**Vibrio harveyi cells exposed to Scytosiphon lomentaria polysaccharides versus untreated cells, negative-ion LC-MS**

Scytosiphon lomentaria is a brown seaweed whose polysaccharides are being explored as a way to control Vibrio infections in aquaculture. Cultures of Vibrio harveyi were exposed to these polysaccharides or left untreated. Cells were then pelleted, washed and extracted, and their metabolites were compared by reverse-phase UPLC-MS in negative ion mode.

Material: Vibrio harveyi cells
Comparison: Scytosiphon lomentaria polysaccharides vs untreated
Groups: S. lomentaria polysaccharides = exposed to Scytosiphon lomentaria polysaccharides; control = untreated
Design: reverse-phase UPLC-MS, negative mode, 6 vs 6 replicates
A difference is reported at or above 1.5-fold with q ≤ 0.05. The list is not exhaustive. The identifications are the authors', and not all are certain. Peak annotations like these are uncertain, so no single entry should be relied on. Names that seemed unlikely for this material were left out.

Of 12 compounds compared, 8 were higher and none lower in “S. lomentaria polysaccharides” than in “control”.

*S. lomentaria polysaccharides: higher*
Ribose 5-phosphate [130×, 6/6 agree, q=8e-06]
Fumaric acid [8.9×, 6/6 agree, q=0.0004]
CMP [7.2×, 6/6 agree, q=4e-06]
Uracil [4.2×, 6/6 agree, q=4e-06]
FAD [4.1×, 6/6 agree, q=8e-06]
Guanosine [3.5×, 6/6 agree, q=4e-06]
Phenylalanine [1.7×, 6/6 agree, q=0.02]
Tyrosine [1.7×, 5/6 agree, q=0.03]

The compounds that rise are mostly nucleotide-related: ribose 5-phosphate, CMP, FAD, uracil and guanosine, along with fumaric acid. The largest folds belong to the faintest signals, ribose 5-phosphate above all, so their exact size is less certain than their direction.